# DG 16:0_18:1

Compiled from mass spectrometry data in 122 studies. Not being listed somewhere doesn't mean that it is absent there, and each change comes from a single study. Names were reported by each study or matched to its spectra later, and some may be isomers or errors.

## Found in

* blood plasma (Homo sapiens); 11 studies
* liver (Mus musculus); 8 studies
* heart (Mus musculus); 6 studies
* blood serum (Homo sapiens); 4 studies
* blood serum (Mus musculus); 4 studies
* feces (Homo sapiens); 3 studies
* root (Arabidopsis thaliana); 2 studies
* shoot (Arabidopsis thaliana); 2 studies
* Huh7 cells (Homo sapiens); 2 studies
* feces (Mus musculus); 2 studies
* brain (Mus musculus); 2 studies
* colon contents (Mus musculus); 2 studies
* blood plasma (Mus musculus); 2 studies
* embryo (Anopheles gambiae); 1 study
* seed (Arabidopsis thaliana); 1 study
* coelomic fluid (Azumapecten farreri); 1 study
* wing (Bombyx mori); 1 study
* BmN cells (Bombyx mori); 1 study
* milk (Bos grunniens); 1 study
* jejunum (Bos grunniens); 1 study
* jejunum (Bos grunniens with Escherichia coli); 1 study
* jejunum (Bos grunniens with Escherichia coli with Pediococcus pentosaceus); 1 study
* blood serum (Bos taurus); 1 study
* milk (Bos taurus); 1 study
* milk (Bubalus bubalis); 1 study
* cultured cells (Candida glabrata); 1 study
* milk (Capra hircus); 1 study
* antler tip mesenchyme (Cervus nippon); 1 study
* seed (Coffea arabica); 1 study
* CHO-K1 GS cells (Cricetulus griseus); 1 study
* CHO-K1 cells (Cricetulus griseus); 1 study
* CHO-S cells (Cricetulus griseus); 1 study
* CHO DG44 cells (Cricetulus griseus); 1 study
* CHO-DXB11 cells (Cricetulus griseus); 1 study
* mycelium (Cytospora chrysosperma); 1 study
* kidney marrow (Danio rerio); 1 study
* whole adult (Drosophila melanogaster); 1 study
* brain (Eleutheronema tetradactylum); 1 study
* liver (Eleutheronema tetradactylum); 1 study
* milk (Equus asinus); 1 study
* milk (Equus caballus); 1 study
* blood serum (Gallus gallus); 1 study
* HL-60 cells (Homo sapiens); 1 study
* HEK293T cells (Homo sapiens); 1 study
* iPSC-derived brain organoids (Homo sapiens); 1 study
* LIM1215 cells (Homo sapiens); 1 study
* stomach (Homo sapiens); 1 study
* HEC-1-B cells (Homo sapiens); 1 study
* breast milk (Homo sapiens); 1 study
* tear fluid (Homo sapiens); 1 study
* N/TERT-1 cells (Homo sapiens); 1 study
* Hep3B cells (Homo sapiens); 1 study
* SH-SY5Y cells (Homo sapiens); 1 study
* H1975 cells (Homo sapiens); 1 study
* bronchial epithelial lining fluid (Homo sapiens); 1 study
* nasal lavage fluid (Homo sapiens); 1 study
* sputum (Homo sapiens); 1 study
* lung (Homo sapiens); 1 study
* meningioma (Homo sapiens); 1 study
* HepG2 cells (Homo sapiens); 1 study
* milk (Homo sapiens); 1 study
* OVCAR-8 cells (Homo sapiens); 1 study
* 786-O cells (Homo sapiens); 1 study
* cerebral cortex (Homo sapiens); 1 study
* corpus callosum (Homo sapiens); 1 study
* breast cancer cell lines (Homo sapiens); 1 study
* seed (Medicago truncatula); 1 study
* gastrocnemius muscle (Mus musculus); 1 study
* EO771 cells (Mus musculus); 1 study
* sperm (Mus musculus); 1 study
* colon (Mus musculus); 1 study
* hepatocellular carcinoma (Mus musculus); 1 study
* skin wound (Mus musculus); 1 study
* spleen B cells (Mus musculus); 1 study
* 4T1 tumor (Mus musculus); 1 study
* skin (Mus musculus); 1 study
* tear fluid (Mus musculus); 1 study
* hepatocytes (Mus musculus); 1 study
* left ventricle (Mus musculus); 1 study
* milk (Mus musculus); 1 study
* colon contents (Mus musculus with Toxoplasma gondii); 1 study
* epididymal white adipose tissue (Mus musculus); 1 study
* skeletal muscle (Mus musculus); 1 study
* visceral white adipose tissue (Mus musculus); 1 study
* embryonic stem cells (Mus musculus); 1 study
* kidney (Mus musculus); 1 study
* RAW264.7 cells (Mus musculus); 1 study
* bone marrow-derived megakaryocytes (Mus musculus); 1 study
* cerebral cortex (Mus musculus); 1 study
* retina (Mus musculus); 1 study
* colon contents (Mus musculus with Trichinella spiralis); 1 study
* hippocampus (Mus musculus); 1 study
* cultured cells (Mycobacterium smegmatis); 1 study
* cultured cells (Mycolicibacterium smegmatis); 1 study
* colonic contents (Ovis aries); 1 study
* skeletal muscle satellite cells (Ovis aries); 1 study
* milk (Ovis aries); 1 study
* left ventricle (Papio anubis); 1 study
* pod (Phaseolus vulgaris); 1 study
* feces (Rattus norvegicus); 1 study
* INS-1 cells (Rattus norvegicus); 1 study
* cultured cells (Saccharomyces cerevisiae); 1 study
* intestine (Seriola dumerili); 1 study
* backfat (Sus scrofa); 1 study
* placenta (Sus scrofa); 1 study
* milk (Sus scrofa); 1 study
* liver (Sus scrofa); 1 study
* larva (Thitarodes xiaojinensis); 1 study
* larva (Thitarodes xiaojinensis with Ophiocordyceps sinensis); 1 study
* blubber (Tursiops truncatus); 1 study
* flower (Vitex negundo); 1 study
* stem (Vitex negundo); 1 study
* leaf (Vitex negundo); 1 study
* berry (Vitis vinifera); 1 study

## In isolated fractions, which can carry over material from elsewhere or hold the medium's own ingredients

* Huh7 cells, Golgi apparatus (Homo sapiens); 1 study

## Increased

* human EDTA blood plasma from adults in HLA-identical sibling stem cell transplant pairs | transplant recipients without GVHD (day 90) vs healthy sibling donors | 1.6x (n=30)
* human EDTA blood plasma from adults in HLA-identical sibling stem cell transplant pairs | transplant recipients at acute GVHD onset vs healthy sibling donors | 1.9x (n=26)
* blood serum of male mice on a 60% high-fat diet | ApcMin/+ vs wild type, both on a high-fat diet | 2.4x (n=6)
* blood serum of adult male C57BL/6J mice | high-fat diet vs standard diet, wild type | 2.4x (n=4)
* megakaryocytes differentiated in culture with thrombopoietin from bone marrow cells of C57BL/6J mice | day 3 vs day 1 of megakaryocyte differentiation | 5.2x (n=3)
* megakaryocytes differentiated in culture with thrombopoietin from bone marrow cells of C57BL/6J mice | day 7 vs day 1 of megakaryocyte differentiation | 5.9x (n=3)
* Candida glabrata cells incubated in DMEM | ASN2 deletion vs wild type, both 3 h in DMEM | 2.6x (n=6)
* feces of male C57BL/6 mice | doxorubicin (5 mg/kg weekly, 5 weeks) vs saline | 3.4x (n=8)
* heart tissue of mice | two-hit HFpEF (high-fat diet + L-NAME) vs control | 3.6x (n=3)
* kidneys of 8-month-old female C57BL/6J mice | high-fat diet vs normal control chow | 1.6x (n=3)
* liver of young male C57BL/6J mice | 2-h nighttime restricted feeding vs ad libitum regular diet | 2.3x (n=5)
* megakaryocytes from bone marrow of C57BL/6J mice | day 7 thrombopoietin culture vs freshly isolated day 0 | 2.9x (n=3)
* early milk (lactation days 1-3 composite) of mouse dams | maternal MASLD with impaired litters vs control dams | 1.9x (n=17)
* early milk (lactation days 1-3 composite) of mouse dams | maternal MASLD with resilient litters vs control dams | 1.6x (n=18)

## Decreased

* embryos laid by blood-fed Anopheles gambiae females | 36-38 h vs 4-6 h after laying, dsGFP control embryos | 3.1x (n=3)
* mouse EO771 breast cancer cells | palmitoleic acid (5 µM, 2 days) vs DMSO | 1.8x (n=3)
* colonic feces of Sprague-Dawley rats | podophyllotoxin vs control | 2.9x (n=7)
* liver of young male C57BL/6J mice | 30% inulin fiber diet vs regular diet | 1.9x (n=5)